**Protein abundance in the silique septum of Arabidopsis thaliana Col-0 (rows 1–478 of 13408)**

The septum is the thin membrane that divides the Arabidopsis fruit (silique) into two chambers. It was dissected from fully grown green siliques of Col-0 plants grown under continuous light, separately from the valves and the seeds. Proteins were measured by label-free mass spectrometry and their amounts estimated from iBAQ values.

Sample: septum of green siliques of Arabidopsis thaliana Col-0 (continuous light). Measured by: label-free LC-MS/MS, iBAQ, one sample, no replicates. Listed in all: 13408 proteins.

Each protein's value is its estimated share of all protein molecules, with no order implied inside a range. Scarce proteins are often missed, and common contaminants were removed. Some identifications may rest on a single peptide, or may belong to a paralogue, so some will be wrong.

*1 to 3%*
Ribulose bisphosphate carboxylase large chain (rbcL).

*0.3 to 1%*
Histone H4 (At1g07660); Malate dehydrogenase 1, mitochondrial (At1g53240); ATP synthase subunit beta-2, mitochondrial (At5g08690); ATP synthase subunit beta, chloroplastic (atpB); Plastocyanin major isoform, chloroplastic (DRT112); Leucine-rich repeat protein FLOR 1 (FLR1); Glyceraldehyde-3-phosphate dehydrogenase GAPC1, cytosolic (GAPC1); Germin-like protein subfamily 3 member 1 (GLP1); Glutathione S-transferase F9 (GSTF9).
Glutathione S-transferase U20 (GSTU20); Non-specific lipid-transfer protein 4 (LTP4); 5-methyltetrahydropteroyltriglutamate--homocysteine methyltransferase 1 (MS1); Nitrilase 1 (NIT1); Probable pectinesterase/pectinesterase inhibitor 17 (PME17); Photosystem II protein D1 (psbA); Photosystem II CP47 reaction center protein (psbB); Photosystem II CP43 reaction center protein (psbC); Photosystem II D2 protein (psbD).
Photosystem II reaction center protein H (psbH); Oxygen-evolving enhancer protein 1-1, chloroplastic (PSBO1); Oxygen-evolving enhancer protein 3-1, chloroplastic (PSBQ1); Ribulose bisphosphate carboxylase small subunit 2B, chloroplastic (RBCS-2B); Myrosinase 1 (TGG1); Myrosinase 2 (TGG2); Aquaporin TIP1-2 (TIP1-2); VHA-c3.

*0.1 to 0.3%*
A1; ADP,ATP carrier protein 1, mitochondrial (AAC1); Aldehyde oxidase 4 (AAO4); Aconitate hydratase 3, mitochondrial (ACO3); Actin-7 (ACT7); Adenosine kinase 1 (ADK1); Polygalacturonase ADPG1 (ADPG1); Auxin-induced in root cultures protein 12 (AIR12); 2-oxoglutarate-dependent dioxygenase AOP3 (AOP3); ATP sulfurylase 1, chloroplastic (APS1); L-ascorbate peroxidase 1, cytosolic (APX1); At1g21440 (At1g21440); GDSL esterase/lipase At1g29670 (At1g29670); AT1G51400; Probable histone H2A variant 3 (At1g52740); Probable histone H2AXb (At1g54690); (thale cress) hypothetical protein (At1g72230); Isoflavone reductase homolog P3 (At1g75280); ATP synthase subunit alpha, mitochondrial (At2g07698); Adenine nucleotide alpha hydrolases-like superfamily protein (At2g47710); ATP synthase subunit d, mitochondrial (At3g52300); AT3G62290 protein (At3g62290); Bet v I/Major latex protein domain-containing protein (At4g23670).
(thale cress) hypothetical protein (At5g02160); Probable histone H2A.4 (At5g02560); Peptidase A1 domain-containing protein (At5g07030); Elongation factor 1-beta 2 (At5g19510); (thale cress) hypothetical protein (At5g38170); ATP synthase subunit delta', mitochondrial (At5g47030); ATP synthase subunit alpha, chloroplastic (atpA); 2-Cys peroxiredoxin BAS1, chloroplastic (BAS1); Methionine aminotransferase BCAT4 (BCAT4); Catalase-2 (CAT2); Catalase-3 (CAT3); Copper transport protein CCH (CCH); Cytosolic isocitrate dehydrogenase [NADP] (CICDH); 20 kDa chaperonin, chloroplastic (CPN20); Triosephosphate isomerase, cytosolic (CTIMC); Peptidyl-prolyl cis-trans isomerase CYP18-3 (CYP18-3); Peptidyl-prolyl cis-trans isomerase CYP18-4 (CYP18-4); Peptidyl-prolyl cis-trans isomerase CYP19-1 (CYP19-1); Peptidyl-prolyl cis-trans isomerase CYP20-3, chloroplastic (CYP20-3); Glutathione S-transferase DHAR1, mitochondrial (DHAR1); Dirigent protein 6 (DIR6); Eukaryotic initiation factor 4A-1 (EIF4A1); Bifunctional enolase 2/transcriptional activator (ENO2).
Fructose-bisphosphate aldolase 2, chloroplastic (FBA2); Fructose-bisphosphate aldolase 8, cytosolic (FBA8); Fasciclin-like arabinogalactan protein 11 (FLA11); Fasciclin-like arabinogalactan protein 8 (FLA8); Glyceraldehyde-3-phosphate dehydrogenase GAPA1, chloroplastic (GAPA1); Glyceraldehyde-3-phosphate dehydrogenase GAPB, chloroplastic (GAPB); Aminomethyltransferase, mitochondrial (GDCST); Germin-like protein subfamily 3 member 3 (GER3); Gamma-glutamyl peptidase 1 (GGP1); Glycine dehydrogenase (decarboxylating) 1, mitochondrial (GLDP1); Glutamine synthetase cytosolic isozyme 1-2 (GLN1-2); Glutamine synthetase cytosolic isozyme 1-3 (GLN1-3); Glycolate oxidase 1 (GLO1); Germin-like protein subfamily 2 member 1 (GLP4); Lactoylglutathione lyase GLX1 (GLX1); Glutaredoxin-C2 (GRXC2); Probable 2-oxoacid dependent dioxygenase (GSL-OH); Histone H2B.6 (H2B); Heat shock 70 kDa protein 1 (HSP70-1); Heat shock protein 90-2 (HSP90-2); Histone H3.1 (HTR2); 3-isopropylmalate dehydratase large subunit, chloroplastic (IIL1); 3-isopropylmalate dehydrogenase 1, chloroplastic (IMDH1).
Leucine aminopeptidase 1 (LAP1); Chlorophyll a-b binding protein 6, chloroplastic (LHCA1); Photosystem I chlorophyll a/b-binding protein 3-1, chloroplastic (LHCA3); LHCB1.1; Chlorophyll a-b binding protein CP29.2, chloroplastic (LHCB4.2); Chlorophyll a-b binding protein CP26, chloroplastic (LHCB5); LHCB6; Elongation factor 2 (LOS1); Linoleate 9S-lipoxygenase 1 (LOX1); Leucine-rich repeat extensin-like protein 3 (LRX3); Leucine-rich repeat extensin-like protein 4 (LRX4); Non-specific lipid-transfer protein 3 (LTP3); Methylthioalkylmalate synthase 1, chloroplastic (MAM1); Methylthioalkylmalate synthase 3, chloroplastic (MAM3); Malate dehydrogenase 1, cytoplasmic (MDH1); Mitochondrial phosphate carrier protein 3, mitochondrial (MPT3); 5-methyltetrahydropteroyltriglutamate--homocysteine methyltransferase 2 (MS2); Superoxide dismutase [Mn] 1, mitochondrial (MSD1); Nitrilase 2 (NIT2); Thiohydroximate-O-sulfate sulfur/sulfate-lyase (nitrile-forming) NSP5 (NSP5); Cysteine synthase 1 (OASA1); Cysteine synthase, chloroplastic/chromoplastic (OASB); Outer envelope pore protein 16-1, chloroplastic (OEP161).
Flavone 3'-O-methyltransferase 1 (OMT1); Plasma membrane-associated cation-binding protein 1 (PCAP1); 3-ketoacyl-CoA thiolase 2, peroxisomal (PED1); Cytochrome f (petA); Phosphoglycerate kinase 1, chloroplastic (PGK1); Phosphoglycerate kinase 3, cytosolic (PGK3); Aquaporin PIP1-2 (PIP1-2); Aquaporin PIP1-3 (PIP1-3); PLAT domain-containing protein 1 (PLAT1); Soluble inorganic pyrophosphatase 6, chloroplastic (PPA6); Profilin-2 (PRF2); Peroxiredoxin-2B (PRXIIB); Peroxiredoxin Q, chloroplastic (PRXQ); Photosystem I P700 chlorophyll a apoprotein A1 (psaA); Photosystem I P700 chlorophyll a apoprotein A2 (psaB); Photosystem I iron-sulfur center (psaC); Photosystem I reaction center subunit II-1, chloroplastic (psaD1); Photosystem I reaction center subunit III, chloroplastic (PSAF); Photosystem I reaction center subunit XI, chloroplastic (PSAL); Photosystem I reaction center subunit N, chloroplastic (PSAN); Cytochrome b559 subunit beta (psbF); Oxygen-evolving enhancer protein 2-1, chloroplastic (PSBP1); Oxygen-evolving enhancer protein 3-2, chloroplastic (PSBQ2).
Photosystem II 22 kDa protein, chloroplastic (PSBS); Photosystem II 5 kDa protein, chloroplastic (PSBT); Probable peroxygenase 3 (PXG3); Probable peroxygenase 5 (PXG5); GTP-binding nuclear protein Ran-1 (RAN1); Ribulose bisphosphate carboxylase small subunit 1A, chloroplastic (RBCS-1A); Ribulose bisphosphate carboxylase/oxygenase activase, chloroplastic (RCA); Cysteine proteinase RD21A (RD21A); Reactive Intermediate Deaminase A, chloroplastic (RIDA); Large ribosomal subunit protein eL13z (RPL13B); Large ribosomal subunit protein eL14y (RPL14B); Large ribosomal subunit protein eL20y (RPL18AB); Large ribosomal subunit protein uL23y (RPL23AB); Large ribosomal subunit protein uL24z (RPL26A); Large ribosomal subunit protein eL30x (RPL30C); Large ribosomal subunit protein uL18z (RPL5A); Large ribosomal subunit protein eL6y (RPL6B); Large ribosomal subunit protein uL6z/uL6y (RPL9B); Small ribosomal subunit protein uS15y (RPS13B); Small ribosomal subunit protein eS17y (RPS17B); Small ribosomal subunit protein uS10z/uS10x (RPS20A); Small ribosomal subunit protein eS24y (RPS24B); Small ribosomal subunit protein eS26z (RPS26B).
Small ribosomal subunit protein eS30z/eS30y/eS30x (RPS30A); Small ribosomal subunit protein eS4y (RPS4B); Small ribosomal subunit protein eS8z (RPS8A); Small ribosomal subunit protein uS2z (RPSaA); Ubiquitin-NEDD8-like protein RUB1 (RUB1); Adenosylhomocysteinase 1 (SAHH1); Subtilisin-like protease SBT1.8 (SBT1.8); Subtilisin-like protease SBT3.13 (SBT3.13); Serine hydroxymethyltransferase 1, mitochondrial (SHM1); Serine hydroxymethyltransferase 4 (SHM4); Cytosolic sulfotransferase 18 (SOT18); Protein STRICTOSIDINE SYNTHASE-LIKE 12 (SSL12); 3-isopropylmalate dehydratase small subunit 2 (SSU2); 3-isopropylmalate dehydratase small subunit 3 (SSU3); Sucrose synthase 1 (SUS1); TBL38; Aquaporin TIP1-1 (TIP1-1); Transketolase-1, chloroplastic (TKL-1); TUBA4; TUBB3; UDP-glycosyltransferase 74B1 (UGT74B1); UDP-glucuronic acid decarboxylase 3 (UXS3); Mitochondrial outer membrane protein porin 1 (VDAC1).
Mitochondrial outer membrane protein porin 2 (VDAC2); Mitochondrial outer membrane protein porin 3 (VDAC3); V-type proton ATPase catalytic subunit A (VHA-A); V-type proton ATPase subunit B1 (VHA-B1); V-type proton ATPase subunit E1 (VHA-E1); Vegetative storage protein 1 (VSP1); Xyloglucan endotransglucosylase/hydrolase protein 24 (XTH24).

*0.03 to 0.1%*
Actin-2 (ACT2); Acyl-coenzyme A oxidase 4, peroxisomal (ACX4); Alcohol dehydrogenase class-3 (ADH2); Non-classical arabinogalactan protein 31 (AGP31); Serine--glyoxylate aminotransferase (AGT1); ATPase 1, plasma membrane-type (AHA1); Peroxisomal fatty acid beta-oxidation multifunctional protein AIM1 (AIM1); Bifunctional aspartokinase/homoserine dehydrogenase 1, chloroplastic (AKHSDH1); Alanine aminotransferase 1, mitochondrial (ALAAT1); Aldehyde dehydrogenase family 2 member B4, mitochondrial (ALDH2B4); Aldehyde dehydrogenase family 7 member B4 (ALDH7B4); Thiol protease aleurain (ALEU); Allene oxide cyclase 4, chloroplastic (AOC4); Aspartic proteinase A1 (APA1); GDSL esterase/lipase APG (APG); ATP sulfurylase 4, chloroplastic (APS4); Adenine phosphoribosyltransferase 3 (APT3); Acireductone dioxygenase 3 (ARD3); Arginase 2, chloroplastic/mitochondrial (ARGAH2); Large ribosomal subunit protein uL3z (ARP1); Alpha-L-arabinofuranosidase 1 (ASD1); Aspartate aminotransferase, mitochondrial (ASP1); Aspartate aminotransferase, cytoplasmic isozyme 1 (ASP2).
Aspartate aminotransferase, chloroplastic (ASP5); Protein ASPARTIC PROTEASE IN GUARD CELL 1 (ASPG1); (thale cress) hypothetical protein (At1g01170); AT1G03220; AT1G03230; Nodulin-related protein 2 (At1g13930); AT1G19900; (thale cress) hypothetical protein (At1g22480); Probable phosphoglucomutase, cytoplasmic 1 (At1g23190); Elongation factor 1-delta 1 (At1g30230); Phosphoribulokinase, chloroplastic (At1g32060); Leucine-rich repeat (LRR) family protein (At1g33590); ATP synthase subunit epsilon, mitochondrial (At1g51650); UPF0603 protein At1g54780, chloroplastic (At1g54780); Phosphoglycerate kinase 2, chloroplastic (At1g56190); Probable elongation factor 1-gamma 2 (At1g57720); At1g75300 (At1g75300); Pectinesterase, putative (At1g76160); EP1-like glycoprotein 2 (At1g78830); Succinate--CoA ligase [ADP-forming] subunit beta, mitochondrial (At2g20420); At2g21530 (At2g21530); Probable ATP synthase 24 kDa subunit, mitochondrial (At2g21870); Pathogenesis-related thaumatin superfamily protein (At2g28790).
Histone H1.2 (At2g30620); Probable fructokinase-1 (At2g31390); Uncharacterized protein At2g37660, chloroplastic (At2g37660); 2S seed storage protein 4 (AT2S4); Nascent polypeptide-associated complex subunit alpha-like protein 1 (At3g12390); AT3g17020/K14A17_14 (At3g17020); Leucine-rich repeat-containing N-terminal plant-type domain-containing protein (At3g20820); Glutathione reductase, cytosolic (At3g24170); Cytochrome b561 and DOMON domain-containing protein At3g25290 (At3g25290); AT3G44100; Uncharacterized protein At3g47070 (At3g47070); Malate dehydrogenase, chloroplastic (At3g47520); AT3G52500; Sedoheptulose-1,7-bisphosphatase, chloroplastic (At3g55800); Pectinesterase inhibitor domain-containing protein (At3g62820); AT4G12290; CASP-like protein 1D1 (At4g15610); Heavy metal transport/detoxification superfamily protein (At4g16380); Enoyl reductase (ER) domain-containing protein (At4g21580); Alkaline-phosphatase-like family protein (At4g29680); AT4g30010/F6G3_40 (At4g30010); AT5G08060; Succinate--CoA ligase [ADP-forming] subunit alpha-1, mitochondrial (At5g08300).
NADH dehydrogenase [ubiquinone] flavoprotein 1, mitochondrial (At5g08530); Aspartyl protease family protein At5g10770 (At5g10770); ATP synthase subunit O, mitochondrial (At5g13450); NAD-dependent epimerase/dehydratase domain-containing protein (At5g19440); Beta-D-glucan exohydrolase-like protein (At5g20950); GDSL esterase/lipase At5g33370 (At5g33370); (thale cress) hypothetical protein (At5g38160); NADH dehydrogenase [ubiquinone] 1 alpha subcomplex subunit 2 (At5g47890); Probable NADH dehydrogenase [ubiquinone] 1 alpha subcomplex subunit 5, mitochondrial (At5g52840); AT5G62350; ATOZI1; ATP synthase subunit gamma, mitochondrial (ATPC); ATP synthase gamma chain 1, chloroplastic (ATPC1); ATP synthase epsilon chain, chloroplastic (atpE); ATP synthase subunit b, chloroplastic (atpF); ATSEH; Pyrophosphate-energized vacuolar membrane proton pump 1 (AVP1); Beta carbonic anhydrase 2, chloroplastic (BCA2); Beta-galactosidase 4 (BGAL4); Beta-glucosidase 15 (BGLU15); Heat shock 70 kDa protein BIP2 (BIP2); Beta-D-xylosidase 1 (BXL1); Beta-D-xylosidase 3 (BXL3).
Beta-D-xylosidase 4 (BXL4); Cinnamyl alcohol dehydrogenase 5 (CAD5); Calcium sensing receptor, chloroplastic (CAS); Cathepsin B-like protease 3 (CATHB3); NADH--cytochrome b5 reductase 1 (CBR1); CBS domain-containing protein CBSX3, mitochondrial (CBSX3); Caffeoyl-CoA O-methyltransferase 1 (CCOAOMT1); Cytidine deaminase 1 (CDA1); Cell division control protein 48 homolog A (CDC48A); Fructose-1,6-bisphosphatase 1, chloroplastic (CFBP1); Clathrin heavy chain 2 (CHC2); Chaperone protein ClpC1, chloroplastic (CLPC1); Cytochrome c oxidase subunit 2 (COX2); Cytochrome c oxidase subunit 6b-1 (COX6B-1); Calvin cycle protein CP12-1, chloroplastic (CP12-1); Chaperonin 60 subunit alpha 1, chloroplastic (CPN60A1); Chaperonin 60 subunit beta 1, chloroplastic (CPN60B1); Superoxide dismutase [Cu-Zn] 1 (CSD1); Superoxide dismutase [Cu-Zn] 2, chloroplastic (CSD2); Superoxide dismutase [Cu-Zn] 3 (CSD3); Chloroplast stem-loop binding protein of 41 kDa a, chloroplastic (CSP41A); Chloroplast stem-loop binding protein of 41 kDa b, chloroplastic (CSP41B); Citrate synthase 4, mitochondrial (CSY4).
Cyclase-like protein 1 (CYCLASE1); Dihomomethionine N-hydroxylase (CYP79F1); Cytochrome P450 83A1 (CYP83A1); Cytochrome B5 isoform C (CYTB5-C); Cytochrome c-1 (CYTC-1); Protease Do-like 1, chloroplastic (DEGP1); Dirigent protein 20 (DIR20); Protein DJ-1 homolog A (DJ1A); Alpha-dioxygenase 1 (DOX1); Mitochondrial dicarboxylate/tricarboxylate transporter DTC (DTC); Pyruvate dehydrogenase E1 component subunit alpha-1, mitochondrial (E1 ALPHA); Dehydrin ERD14 (ERD14); Protein EXORDIUM-like 4 (EXL4); Expansin-A1 (EXPA1); Formate dehydrogenase, chloroplastic/mitochondrial (FDH1); Peptidyl-prolyl cis-trans isomerase FKBP16-3, chloroplastic (FKBP16-3); Fasciclin-like arabinogalactan protein 12 (FLA12); Fasciclin-like arabinogalactan protein 7 (FLA7); NAD(P)H dehydrogenase (quinone) FQR1 (FQR1); Superoxide dismutase [Fe] 1, chloroplastic (FSD1); ATP-dependent zinc metalloprotease FTSH 1, chloroplastic (FTSH1); ATP-dependent zinc metalloprotease FTSH 2, chloroplastic (FTSH2); Gamma carbonic anhydrase 2, mitochondrial (GAMMACA2).
Glutamate dehydrogenase 2 (GDH2); Glycine cleavage system H protein 3, mitochondrial (GDH3); Glutamate--glyoxylate aminotransferase 1 (GGAT1); Glutamine synthetase cytosolic isozyme 1-1 (GLN1-1); Glutamine synthetase, chloroplastic/mitochondrial (GLN2); Germin-like protein subfamily 2 member 4 (GLP10); Persulfide dioxygenase ETHE1 homolog, mitochondrial (GLY3); Probable glutathione peroxidase 2 (GPX2); 14-3-3-like protein GF14 phi (GRF4); Glutamate--cysteine ligase, chloroplastic (GSH1); Glutathione S-transferase U19 (GSTU19); Dehydrin HIRD11 (HIRD11); Heat shock 70 kDa protein 6, chloroplastic (HSP70-6); Isocitrate dehydrogenase [NAD] regulatory subunit 1, mitochondrial (IDH1); IAA-amino acid hydrolase ILR1 (ILR1); 3-oxoacyl-[acyl-carrier-protein] synthase I, chloroplastic (KAS1); Laccase-5 (LAC5); Ferredoxin--NADP reductase, leaf isozyme 1, chloroplastic (LFNR1); LHB1B2; Chlorophyll a-b binding protein 4, chloroplastic (LHCA4); Chlorophyll a-b binding protein 3, chloroplastic (LHCB3); Chlorophyll a-b binding protein CP29.1, chloroplastic (LHCB4.1); Lipoxygenase 2, chloroplastic (LOX2).
Dihydrolipoyl dehydrogenase 1, mitochondrial (LPD1); Non-specific lipid-transfer protein 6 (LTP6); Non-specific lipid transfer protein GPI-anchored 1 (LTPG1); Monodehydroascorbate reductase 1, peroxisomal (MDAR1); Monolignol oxidoreductase AtBBE-like 15 (MEE23); S-adenosylmethionine synthase 3 (METK3); MLP-like protein 328 (MLP328); Probable mitochondrial-processing peptidase subunit alpha-1, mitochondrial (MPPalpha1); Probable mitochondrial-processing peptidase subunit beta, mitochondrial (MPPbeta); Peptide methionine sulfoxide reductase A2 (MRSA2); Methylenetetrahydrofolate reductase (NADH) 1 (MTHFR1); Methylenetetrahydrofolate reductase (NADH) 2 (MTHFR2); Nucleoside diphosphate kinase 1 (NDK1); Co-chaperone protein p23-1 (P23-1); Proteasome subunit alpha type-2-A (PAB1); Pectin acetylesterase 8 (PAE8); Probable plastid-lipid-associated protein 2, chloroplastic (PAP2); Bifunctional purple acid phosphatase 26 (PAP26); Probable plastid-lipid-associated protein 4, chloroplastic (PAP4); Plastid-lipid-associated protein 6, chloroplastic (PAP6); Patellin-1 (PATL1); Defensin-like protein 2 (PDF2.2); Defensin-like protein 1 (PDF2.3).
Pyruvate dehydrogenase E1 component subunit beta-1, mitochondrial (PDH2); Peroxidase 34 (PER34); Peroxidase 64 (PER64); Cytochrome b6 (petB); Cytochrome b6-f complex iron-sulfur subunit, chloroplastic (petC); 6-phosphogluconate dehydrogenase, decarboxylating 2 (PGD2); D-3-phosphoglycerate dehydrogenase 1, chloroplastic (PGDH1); D-3-phosphoglycerate dehydrogenase 2, chloroplastic (PGDH2); Polygalacturonase inhibitor 2 (PGIP2); PGLP1A; Probable aquaporin PIP1-5 (PIP1-5); Probable aquaporin PIP1-4 (PIP1.4); Aquaporin PIP2-1 (PIP2-1); Aquaporin PIP2-2 (PIP2-2); Aquaporin PIP2-7 (PIP2-7); PLAT domain-containing protein 2 (PLAT2); Phospholipase D alpha 1 (PLDALPHA1); Pectinesterase/pectinesterase inhibitor 3 (PME3); Probable pectinesterase/pectinesterase inhibitor 35 (PME35); Soluble inorganic pyrophosphatase 2 (PPA2); Phosphoenolpyruvate carboxylase 2 (PPC2); Profilin-1 (PRF1); Peroxiredoxin-2E, chloroplastic (PRXIIE).
Peroxiredoxin-2F, mitochondrial (PRXIIF); Photosystem I reaction center subunit IV A, chloroplastic (PSAE1); Photosystem I reaction center subunit VI-1, chloroplastic (PSAH1); Phosphoserine aminotransferase 1, chloroplastic (PSAT1); Cytochrome b559 subunit alpha (psbE); Oxygen-evolving enhancer protein 1-2, chloroplastic (PSBO2); Mitochondrial uncoupling protein 1 (PUMP1); Cytochrome b-c1 complex subunit 6-1, mitochondrial (QCR6-1); Small ribosomal subunit protein RACK1z (RACK1A); Ribulose bisphosphate carboxylase small subunit 1B, chloroplastic (RBCS-1B); Glycine-rich RNA-binding protein 7 (RBG7); Large ribosomal subunit protein uL16x (RPL10C); Large ribosomal subunit protein uL5y/uL5x/uL5w (RPL11B); Large ribosomal subunit protein eL15z (RPL15A); Large ribosomal subunit protein uL22y (RPL17B); Large ribosomal subunit protein eL18x (RPL18C); Large ribosomal subunit protein eL21z/eL21y (RPL21A); Large ribosomal subunit protein eL22z (RPL22B); Large ribosomal subunit protein uL14x/uL14z/uL14y (RPL23A); Large ribosomal subunit protein uL15y (RPL27AB); Large ribosomal subunit protein eL27y (RPL27B); Large ribosomal subunit protein eL28z (RPL28A); Large ribosomal subunit protein eL32z (RPL32A).
Large ribosomal subunit protein eL34y (RPL34B); Large ribosomal subunit protein eL34x (RPL34C); Large ribosomal subunit protein uL29z (RPL35A); Large ribosomal subunit protein uL29y (RPL35B); Large ribosomal subunit protein eL36x (RPL36C); Large ribosomal subunit protein eL43y (RPL37AC); Large ribosomal subunit protein eL38z/eL38y (RPL38A); Large ribosomal subunit protein uL4y (RPL4D); Large ribosomal subunit protein eL6z (RPL6A); Large ribosomal subunit protein eL8y (RPL7AB); Large ribosomal subunit protein uL30y (RPL7B); Large ribosomal subunit protein uL2x (RPL8C); Large ribosomal subunit protein uL10y (RPP0B); Large ribosomal subunit protein P2z (RPP2A); Large ribosomal subunit protein P2x (RPP2C); Large ribosomal subunit protein P3y (RPP3B); Small ribosomal subunit protein eS10x (RPS10C); Small ribosomal subunit protein uS17z (RPS11A); Small ribosomal subunit protein uS9z (RPS16A); Small ribosomal subunit protein uS13z/uS13y/uS13x (RPS18A); Small ribosomal subunit protein eS25y (RPS25B); Ubiquitin-ribosomal protein eS31y fusion protein (RPS27AB); Small ribosomal subunit protein eS28z/eS28y (RPS28A).
Small ribosomal subunit protein uS5x (RPS2C); Small ribosomal subunit protein eS1y (RPS3AB); Small ribosomal subunit protein uS7z (RPS5A); Small ribosomal subunit protein eS6y (RPS6B); Small ribosomal subunit protein eS7z (RPS7A); Small ribosomal subunit protein eS7x (RPS7C); Small ribosomal subunit protein uS4z (RPS9B); Senescence-specific cysteine protease SAG12 (SAG12); Selenium-binding protein 2 (SBP2); Subtilisin-like protease SBT1.4 (SBT1.4); Subtilisin-like protease SBT1.7 (SBT1.7); Serine carboxypeptidase-like 48 (SCPL48); Succinate dehydrogenase [ubiquinone] flavoprotein subunit 1, mitochondrial (SDH1-1); Succinate dehydrogenase subunit 6, mitochondrial (SDH6); Assimilatory sulfite reductase (ferredoxin), chloroplastic (SIR); Cytosolic sulfotransferase 17 (SOT17); S-alkyl-thiohydroximate lyase SUR1 (SUR1); Translationally-controlled tumor protein 1 (TCTP1); Formate--tetrahydrofolate ligase (THFS); Triosephosphate isomerase, chloroplastic (TIM); Thylakoid lumenal 29 kDa protein, chloroplastic (TL29); Triose phosphate/phosphate translocator TPT, chloroplastic (TPT); Thioredoxin H3 (TRX3).
Thioredoxin M2, chloroplastic (TRXM2); Elongation factor Tu, chloroplastic (TUFA); Cytochrome b-c1 complex subunit 8-2, mitochondrial (UCRQ-2); Bifunctional UDP-glucose 4-epimerase and UDP-xylose 4-epimerase 1 (UGE1); V-type proton ATPase subunit G1 (VHA-G1); Alpha-xylosidase 1 (XYL1); ATP synthase protein YMF19 (YMF19).

Photosynthetic proteins dominate the top of the list, together with the pectinesterase PME17 and the myrosinases TGG1 and TGG2. The glucosinolate-modifying enzyme AOP3 is also among the abundant proteins. Hand dissection of such a small structure may carry over traces of adjacent seed or valve tissue.